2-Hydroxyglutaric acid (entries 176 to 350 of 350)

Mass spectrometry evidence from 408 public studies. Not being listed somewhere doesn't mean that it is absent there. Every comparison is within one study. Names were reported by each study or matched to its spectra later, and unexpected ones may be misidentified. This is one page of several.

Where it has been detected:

* forewing (Lycorma delicatula)	1 study
* seed (Medicago truncatula)	1 study
* acute myeloid leukemia cells (Mus musculus)	1 study
* glioblastoma (Mus musculus)	1 study
* hippocampus (Mus musculus)	1 study
* duodenal contents (Mus musculus)	1 study
* jejunal contents (Mus musculus)	1 study
* ileal contents (Mus musculus)	1 study
* heart left ventricle (Mus musculus)	1 study
* feces (Mus musculus with Rhizopus microsporus)	1 study
* medial prefrontal cortex (Mus musculus)	1 study
* feces (Mus musculus with Limosilactobacillus fermentum)	1 study
* MSIE cells (Mus musculus)	1 study
* mammary epithelial organoids (Mus musculus)	1 study
* subcutaneous adipose tissue (Mus musculus)	1 study
* lung (Mus musculus)	1 study
* liver tumor (Mus musculus)	1 study
* colonic contents (Mus musculus)	1 study
* J2 macrophages (Mus musculus)	1 study
* J2 macrophages (Mus musculus with Cowpox virus)	1 study
* brown adipocytes (Mus musculus)	1 study
* intestinal contents (Mus musculus with Escherichia coli)	1 study
* stomach (Mus musculus)	1 study
* lens (Mus musculus)	1 study
* lens fiber cells (Mus musculus)	1 study
* epididymal white adipose tissue (Mus musculus)	1 study
* skeletal muscle (Mus musculus)	1 study
* visceral white adipose tissue (Mus musculus)	1 study
* embryonic stem cells (Mus musculus)	1 study
* prostate (Mus musculus)	1 study
* placenta (Mus musculus)	1 study
* fetal serum (Mus musculus)	1 study
* immortalized bone marrow-derived macrophages (Mus musculus)	1 study
* B cells (Mus musculus)	1 study
* embryonic fibroblasts (Mus musculus)	1 study
* hematopoietic stem cells (Mus musculus)	1 study
* macrophages (Mus musculus)	1 study
* striatum (Mus musculus)	1 study
* cultured cells (Mycobacterium tuberculosis)	1 study
* longissimus dorsi muscle (Oryctolagus cuniculus)	1 study
* leaf (Oryza sativa)	1 study
* leaf (Osmanthus fragrans)	1 study
* milk (Ovis aries)	1 study
* gill (Penaeus vannamei)	1 study
* leaf (Piper sarmentosum)	1 study
* flower (Piper sarmentosum)	1 study
* fruit (Piper sarmentosum)	1 study
* root (Piper sarmentosum)	1 study
* stem (Piper sarmentosum)	1 study
* cultured cells (Prochlorococcus marinus)	1 study
* colon (Rattus norvegicus)	1 study
* kidney (Rattus norvegicus)	1 study
* NRK-49F cells (Rattus norvegicus)	1 study
* feces (Rhinolophus ferrumequinum)	1 study
* cultured cells (Saccharomyces cerevisiae)	1 study
* cultured cells (Salmonella enterica)	1 study
* intestine (Seriola dumerili)	1 study
* intestinal contents (Siniperca chuatsi)	1 study
* cultured cells (Streptomyces virginiae)	1 study
* feces (Sus scrofa)	1 study
* biceps femoris muscle (Sus scrofa)	1 study
* cervix (Sus scrofa)	1 study
* endometrium (Sus scrofa)	1 study
* colon contents (Sus scrofa)	1 study
* jejunum (Sus scrofa)	1 study
* milk (Sus scrofa)	1 study
* heart (Sus scrofa)	1 study
* cultured cells (Synechococcus sp.)	1 study
* feces (Trachemys scripta elegans)	1 study
* fruiting body (Tremella fuciformis)	1 study
* bloodstream form (Trypanosoma brucei)	1 study
* wine (Vitis vinifera)	1 study
* hindgut (microbial community with Apis mellifera)	1 study
* rhizosphere soil (microbial community with Carthamus tinctorius)	1 study
* compost (microbial community with Agaricus bisporus)	1 study
* fermented soybean (microbial community with Glycine max)	1 study
* fermented vegetable (microbial community with Brassica napus with Allium chrysanthum)	1 study
* hot spring microbial mat (microbial community)	1 study
* supragingival dental plaque (microbial community with Homo sapiens)	1 study
* hindgut (microbial community with Bombus terrestris)	1 study

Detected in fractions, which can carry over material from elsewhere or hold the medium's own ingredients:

* cultured cells, culture medium (Saccharomyces cerevisiae)	3 studies
* cultured cells, culture medium (Pseudarthrobacter oxydans)	2 studies
* cultured cells, culture medium (Aspergillus fumigatus)	1 study
* cultured cells, culture medium (Bacillus sp. HC-1)	1 study
* cultured cells, extracellular vesicles (Bacillus subtilis)	1 study
* cultured cells, culture medium (Enterococcus faecalis)	1 study
* cultured cells, culture medium (Enterococcus faecium)	1 study
* culture medium (Escherichia coli)	1 study
* cell lysate, cell extract (Escherichia coli)	1 study
* cultured cells, culture medium (Gordonia sp. HAEJ-1)	1 study
* glioblastoma stem cells, culture medium (Homo sapiens)	1 study
* glioblastoma stem cells, culture medium (Homo sapiens with Rattus norvegicus)	1 study
* adipocytes, culture medium (Homo sapiens)	1 study
* gastric cancer organoids, culture medium (Homo sapiens)	1 study
* Caco-2 cells, culture medium (Homo sapiens)	1 study
* HepaRG cells, culture medium (Homo sapiens)	1 study
* cultured cells, culture medium (Klebsiella aerogenes)	1 study
* cultured cells, culture medium (Lactiplantibacillus plantarum)	1 study
* cultured cells, culture medium (Leucobacter sp. HA-1 with Bacillus sp. HC-1)	1 study
* cultured cells, culture medium (Leucobacter sp. HA-1 with Gordonia sp. HAEJ-1)	1 study
* cultured cells, culture medium (Morganella morganii)	1 study
* MSIE cells, culture medium (Mus musculus)	1 study
* adipocytes differentiated from stromal vascular cells, culture medium (Mus musculus)	1 study
* cultured cells, culture medium (Proteus mirabilis)	1 study
* cultured cells, culture medium (Providencia stuartii)	1 study
* brain organoids, culture medium (Rattus norvegicus)	1 study
* cultured cells, culture medium (Rhizopus microsporus)	1 study
* cultured cells, culture medium (Sphingomonas montis)	1 study
* cultured cells, culture medium (Streptomyces sp. HU2014)	1 study
* cultured cells, culture medium (Trypanosoma congolense)	1 study
* culture medium (Trypanosoma congolense)	1 study
* gut microbiome culture, culture medium (microbial community)	1 study

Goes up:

* MLL-AF9 leukemia cells sorted from bone marrow of engrafted C57BL/6J mice; 5+3 chemotherapy (cytarabine plus doxorubicin) vs vehicle: 1.8x (n=5)
* surgically resected human ascending aorta tissue; thoracic aortic aneurysm vs non-diseased aorta: 1.6x (n=21)
* serum of adult COVID-19 patients without major comorbidities; critical vs asymptomatic COVID-19: 1.5x (n=5)
* serum of adult COVID-19 patients without major comorbidities; fatal vs asymptomatic COVID-19: 1.6x (n=16)
* blood serum of 87-week-old female C57BL/6J mice; calorie restriction (fasted overnight) vs ad libitum feeding (not fasted): 1.5x (n=8)
* cultured bloodstream-form Trypanosoma brucei Lister 427 cells; acoziborole vs untreated, wild-type cells: 1.5x (n=4)
* bone marrow-derived macrophages from male C57BL/6 mice, differentiated with L929-conditioned medium; LPS (6 h) vs unstimulated: 2.6x (n=4)
* mid-brain segment including basal ganglia of C57BL/6 mice; postnatal day 56 vs postnatal day 21, vehicle-treated: 1.6x (n=6)
* brain heart infusion broth culture medium of Fusobacterium mortiferum ATCC 25557; broth after Fusobacterium mortiferum growth vs uninoculated broth: 44x (n=4)
* cells of the marine bacterium Roseovarius nubinhibens ISM grown in marine basal medium; 4-hydroxybenzoate vs pyruvate as sole carbon source: 1.7x (n=6)
* conditioned MRS culture medium of Limosilactobacillus fermentum strain M5e grown anaerobically; 6400 µmol/L uric acid (48 h) vs plain MRS medium: quantified only in uric acid (n=3)
* Candida glabrata cells cultured in DMEM for 3 h; ASN2 deletion vs wild type: 8.9x (n=6)
* Staphylococcus aureus strain BPH2760 cells; human serum vs RPMI medium: 1.8x (n=6)
* Staphylococcus aureus strain BPH2819 cells; human serum vs RPMI medium: 4.6x (n=6)
* Staphylococcus aureus strain BPH2900 cells; human serum vs RPMI medium: 2.1x (n=6)
* Staphylococcus aureus strain BPH2947 cells; human serum vs RPMI medium: 2.7x (n=6)
* Staphylococcus aureus strain BPH2986 cells; human serum vs RPMI medium: 2.7x (n=6)
* epididymal white adipose tissue of adult male C57BL/6J mice; high-fat diet vs standard diet, wild type: 3.5x (n=5)
* epididymal white adipose tissue of adult male C57BL/6J mice; high-fat diet vs standard diet, NQO1 transgenic: 2.3x (n=5)
* hearts of 15-week-old male FVB mice; ERRα knockout vs wild type: 1.8x (n=8)
* hearts of 15-week-old male FVB mice; ErbB2 knock-in plus ERRα knockout vs wild type: 2.5x (n=8)
* hearts of 15-week-old male FVB mice; ErbB2 knock-in plus ERRα knockout vs ErbB2 knock-in alone: 1.6x (n=8)
* hindguts of gnotobiotic Apis mellifera carnica worker bees; colonized with full BeeCom vs microbiota-deprived: 17x (n=10)
* Ixodes scapularis ISE6 embryonic cells; Borrelia burgdorferi infection (1 h) vs uninfected: 7.7x (n=4)
* immortalized mouse J2 macrophages; cowpox virus infection (MOI 0.5, 24 h) vs uninfected: 1.7x (n=6)
* kidney of Sprague-Dawley rats; podophyllotoxin (20 mg/kg/day) vs control: 2x (n=7)
* liver of 90-week-old Rhode Island Red hens; severe hepatic steatosis vs healthy liver: 1.6x (n=7)
* resected lung tissue from patients with early-stage lung adenocarcinoma; early-stage lung adenocarcinoma tumour vs paired normal adjacent tissue: 1.7x (n=65)
* lyophilized dairy products made from cow's milk; yogurt (fermented) vs non-fermented milk: 2.3x (n=5)
* human PC-3M prostate cancer cells; KMT9α siRNA knockdown vs control siRNA (72 h): 3.5x (n=6)
* quadriceps muscle of adult male C57BL/6NTac mice; clenbuterol (5 days) vs regular water, both overnight fasted: 1.5x (n=7)
* rumen fluid of lactating Holstein cows vs rumen fluid of Holstein growing heifers; lactating cows vs growing heifers, normal period: 6.3x (n=6)
* skin biopsies from the lower leg of older human adults; acute wound edge day 1 vs unwounded skin: 1.7x (n=13)
* skin biopsies from the lower leg of older human adults; acute wound edge day 7 vs unwounded skin: 1.9x (n=13)
* skin biopsies from the lower leg of older human adults; chronic venous ulcer edge vs unwounded skin: 2.5x (n=9)
* urine of Sprague-Dawley rats; cigarette smoke exposure vs none, 2 weeks: 6.7x (n=10)
* visceral white adipose tissue of adult male C57BL/6J mice; high-fat diet vs standard diet, wild type: 2.9x (n=5)
* visceral white adipose tissue of adult male C57BL/6J mice; high-fat diet vs standard diet, NQO1 transgenic: 2.7x (n=5)
* bodies (thorax and abdomen) of adult male Drosophila melanogaster (w1118CS); high sugar diet (7 days) vs control diet, both fasted: 2.2x (n=5)
* bodies (thorax and abdomen) of adult male Drosophila melanogaster (w1118CS); high sugar diet (7 days) vs control diet, both refed with glucose: 2.6x (n=5)

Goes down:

* EDTA blood plasma of adults; transplant recipients at acute GvHD onset vs healthy sibling donors: 2x (n=12)
* cecal contents of male C57BL/6J mice; high-fat diet vs normal chow, both under normal light/dark cycle: 2.7x (n=6)
* Candida glabrata cells incubated in DMEM; ASN2 deletion vs wild type, both 3 h in DMEM: 12x (n=6)
* Candida glabrata cells cultured in DMEM for 3 h; 1 mM L-asparagine vs unsupplemented, both ASN2 deletion: 2.8x (n=6)
* mycelium of Streptomyces strain KH13 (Streptomyces virginiae) scraped from CPDA plates; confrontation culture with fungal pathogen vs KH13 grown alone: 2.6x (n=3)
* cells of the clinical Escherichia coli isolate MS14386; pooled human serum vs RPMI medium (2 h): 4.5x (n=6)
* cells of the clinical Escherichia coli isolate MS14387; pooled human serum vs RPMI medium (2 h): 3.7x (n=5)
* methanol extracts of Escherichia coli BL21-derived expression strains grown in LB; IPTG plus PPDA vs no inducer, BL21(IL3) pET15b-eGFP: 3.1x (n=3)
* feces of mice; non-absorbable antibiotics vs saline, both after total lung irradiation: 2.1x (n=6)
* feces of male C57BL/6J mice; cefaclor exposure vs no antibiotic: 1.6x (n=10)
* feces of mice; high-fat diet vs control diet: 2.6x (n=3)
* feces of Gansu red deer (Cervus elaphus kansuensis); wild vs captive red deer: 3.3x (n=6)
* hippocampus of male C57BL/6J mice; chronic unpredictable mild stress (4 weeks) vs unstressed control: 1.7x (n=6)
* human HSC-3 oral squamous cell carcinoma cells; glucose deprivation (14 h) vs high glucose: 2.2x (n=5)
* liver tissue of mice with MAFLD-associated hepatocellular carcinoma; intermittent fasting vs control: 2.1x (n=5)
* right hepatic lobe of mice; lethal-dose etomidate vs control: 1.5x (n=5)
* subcutaneous xenograft tumors of human Lu-139 small cell lung cancer cells in NOG mice; GNE-617 vs untreated, both on normal diet: 2.5x (n=4)
* subcutaneous xenograft tumors of human Lu-139 small cell lung cancer cells in NOG mice; GNE-617 vs untreated, both on niacin-free diet: 4x (n=4)
* procyclic-form Trypanosoma brucei 29.13 cells carrying tetracycline-inducible RBP6 overexpression, grown in glucose-free SDM-80; RBP6 induction (day 8) vs uninduced: 2.1x (n=3)
* rumen fluid of Holstein heifers; summer heat stress vs normal period, heifers: 3.4x (n=6)
* bodies (thorax and abdomen) of adult male Drosophila melanogaster (w1118CS); refed with glucose (1 h) vs fasted, after 7 days of high sugar diet: 1.6x (n=5)
* Lu-139 small cell lung carcinoma xenograft tumours grown subcutaneously in NOG mice; GNE-617 (collected day 5) vs no inhibitor, both on niacin-free diet: 2.9x (n=5)
* Lu-139 small cell lung carcinoma xenograft tumours grown subcutaneously in NOG mice; GNE-617 (collected day 7) vs no inhibitor, both on niacin-free diet: 3.3x (n=5)